**LPE 17:0**

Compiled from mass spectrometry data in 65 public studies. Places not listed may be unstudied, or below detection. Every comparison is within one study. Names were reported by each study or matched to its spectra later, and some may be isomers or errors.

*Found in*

  liver (Mus musculus) — 8 studies
  feces (Mus musculus) — 8 studies
  blood serum (Homo sapiens) — 4 studies
  blood serum (Mus musculus) — 3 studies
  blood plasma (Bos taurus) — 2 studies
  rumen fluid (Bos taurus) — 2 studies
  feces (Homo sapiens) — 2 studies
  colon contents (Mus musculus) — 2 studies
  heart (Mus musculus) — 2 studies
  cultured cells (Bacillus siamensis) — 1 study
  cultured cells (Bacteroides fragilis) — 1 study
  liver (Bos grunniens) — 1 study
  rumen fluid (Bos grunniens) — 1 study
  young adult (Caenorhabditis elegans) — 1 study
  rectal contents (Capra hircus) — 1 study
  rumen fluid (Capra hircus) — 1 study
  uterus (Capra hircus) — 1 study
  myometrium (Homo sapiens) — 1 study
  heart left ventricle (Homo sapiens) — 1 study
  blood plasma (Homo sapiens) — 1 study
  breast milk (Homo sapiens) — 1 study
  saliva (Homo sapiens) — 1 study
  breast cancer cell lines (Homo sapiens) — 1 study
  chondrocytes (Mus musculus) — 1 study
  duodenal contents (Mus musculus) — 1 study
  jejunal contents (Mus musculus) — 1 study
  ileal contents (Mus musculus) — 1 study
  colon (Mus musculus) — 1 study
  hepatocellular carcinoma (Mus musculus) — 1 study
  cecal contents (Mus musculus) — 1 study
  skeletal muscle (Mus musculus) — 1 study
  gut contents (Mus musculus) — 1 study
  ovary (Mytilus edulis) — 1 study
  testis (Mytilus edulis) — 1 study
  colonic contents (Ovis aries) — 1 study
  feces (Ovis aries) — 1 study
  skeletal muscle satellite cells (Ovis aries) — 1 study
  cecal contents (Rattus norvegicus) — 1 study
  blood serum (Rattus norvegicus) — 1 study
  liver (Rattus norvegicus) — 1 study
  myocardium (Rattus norvegicus) — 1 study
  cultured cells (Streptomyces virginiae) — 1 study
  anaerobic microcosm (microbial community) — 1 study
  plastisphere (microbial community) — 1 study
  agricultural soil (microbial community) — 1 study

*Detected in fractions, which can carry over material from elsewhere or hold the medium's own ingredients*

  synthetic bacterial community culture, culture medium (microbial community) — 1 study

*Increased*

  confrontation culture with fungal pathogen vs KH13 grown alone — mycelium of Streptomyces strain KH13 (Streptomyces virginiae) scraped from CPDA plates — 3x (n=3)

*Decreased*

  DSS-induced colitis vs healthy — colonic contents of male C57BL/6 mice — 2.1x (n=8)
  clsB deletion vs wild type — Bacteroides fragilis P207 cells grown to late-log phase in supplemented brain heart infusion medium — 2.2x (n=3)
  clsA clsB double deletion vs wild type — Bacteroides fragilis P207 cells grown to late-log phase in supplemented brain heart infusion medium — 2.6x (n=3)

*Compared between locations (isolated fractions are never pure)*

  ovary vs testis — Mytilus edulis — 7.1x lower (n=43)